Colonic short-chain fatty acids in IBS model mice given spirulina coated with myricetin nanoparticles

Mice with post-infectious, diarrhoea-predominant irritable bowel syndrome were made by Citrobacter rodentium infection followed by water avoidance stress. They were dosed by gavage with the microalga spirulina coated with nanoparticles of myricetin, or with PBS. Myricetin is a plant flavonol with anti-inflammatory activity, and spirulina is meant to help the coating cling to intestinal villi while also acting as a prebiotic. Short-chain fatty acids in colon contents were measured by targeted GC-MS.

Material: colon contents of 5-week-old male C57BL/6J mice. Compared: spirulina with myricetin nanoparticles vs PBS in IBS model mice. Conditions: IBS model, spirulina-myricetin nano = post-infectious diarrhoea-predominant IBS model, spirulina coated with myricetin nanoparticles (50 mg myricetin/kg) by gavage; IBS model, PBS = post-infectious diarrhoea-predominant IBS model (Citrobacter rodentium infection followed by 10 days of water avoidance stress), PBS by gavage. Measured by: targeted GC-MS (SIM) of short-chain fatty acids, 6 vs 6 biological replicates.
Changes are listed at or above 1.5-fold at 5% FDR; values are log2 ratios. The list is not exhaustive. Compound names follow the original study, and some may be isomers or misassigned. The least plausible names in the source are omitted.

Of 7 compounds compared, 1 was higher and none lower in “IBS model, spirulina-myricetin nano” than in “IBS model, PBS”.

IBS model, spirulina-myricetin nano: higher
* Butyric acid: +1.1, 6/6 agree

Butyric acid rises, a bacterial fermentation product that is the main fuel of colonocytes. Mice given spirulina alone show part of the same shift, in line with the alga's added fibre feeding butyrate-producing bacteria.